# Metabolites identified in human blood plasma from people with relapsing-remitting multiple sclerosis and healthy adults

Blood plasma from adults with relapsing-remitting multiple sclerosis, sampled within days of a relapse while off disease-modifying therapy, and from age-, sex- and BMI-matched healthy adults was profiled by untargeted liquid chromatography–tandem mass spectrometry in positive and negative ionisation modes. Multiple sclerosis is an autoimmune disease of the central nervous system. In the relapsing-remitting form, episodes of new neurological symptoms alternate with periods of recovery. The names listed here were reported for all samples together, without amounts.

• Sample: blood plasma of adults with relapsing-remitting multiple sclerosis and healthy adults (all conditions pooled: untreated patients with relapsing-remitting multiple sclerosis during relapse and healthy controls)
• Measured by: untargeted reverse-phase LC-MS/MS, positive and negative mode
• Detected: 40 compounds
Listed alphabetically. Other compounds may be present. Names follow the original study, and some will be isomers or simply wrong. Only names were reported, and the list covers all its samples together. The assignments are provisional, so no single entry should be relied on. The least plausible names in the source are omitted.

1-Methylhistidine; 3-Hydroxyphenylacetic acid; 4-Pyridoxic acid; 5-Hydroxyindoleacetic acid; Arachidonic acid; Arginine; Betaine; Capric acid; Carnitine; Cholesterol; Citric acid; Cortisol; Cortisone; Dehydroepiandrosterone sulfate; Gluconic acid; Glucuronic acid; Glutamine; Glycerophosphocholine; Hippuric acid; Histidine; Hypoxanthine; Inosine; Isoleucine; Kynurenic acid; Methionine; Myristic acid; Pantothenic acid; Phenylalanine; Pseudouridine.
Pyroglutamic acid; Retinol; Succinic acid; Taurine; Theophylline; Tryptophan; Tyrosine; Uracil; Uric acid; Uridine; Xanthine.

The list covers amino acids and their derivatives, purine breakdown products (hypoxanthine, xanthine, uric acid), tryptophan metabolites (kynurenic acid, 5-hydroxyindoleacetic acid), adrenal steroids (cortisol, cortisone, dehydroepiandrosterone sulfate) and free fatty acids such as capric, myristic and arachidonic acid. Some entries likely reflect diet or gut microbes rather than host metabolism alone: hippuric acid, and theophylline, which is a caffeine metabolite.